## Metabolites in frass of Manduca sexta larvae fed wild-type Nicotiana attenuata leaves

Tobacco hornworm caterpillars (Manduca sexta) were reared on leaves of wild-type coyote tobacco (Nicotiana attenuata), and their frass was extracted and profiled by LC-MS. The plant defends itself with 17-hydroxygeranyllinalool diterpene glycosides (HGL-DTGs) and with chlorogenic acid. In the alkaline caterpillar midgut, the malonyl groups of these glycosides are removed, and some of them are rearranged or conjugated before excretion.

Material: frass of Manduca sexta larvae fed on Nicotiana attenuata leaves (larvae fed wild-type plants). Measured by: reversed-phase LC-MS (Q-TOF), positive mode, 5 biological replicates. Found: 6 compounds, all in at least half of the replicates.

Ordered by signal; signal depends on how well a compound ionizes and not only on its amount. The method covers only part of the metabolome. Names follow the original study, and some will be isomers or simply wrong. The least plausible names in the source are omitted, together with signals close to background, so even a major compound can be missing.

- Lyciumoside IV
- Lyciumoside I
- Lyciumoside II
- Attenoside
- Nicotianoside III
- Chlorogenic acid

The most abundant compounds are HGL-DTG glycosides such as lyciumosides I, II and IV and attenoside, with lyciumoside IV well ahead of the rest. Chlorogenic acid is also detected, at lower intensity.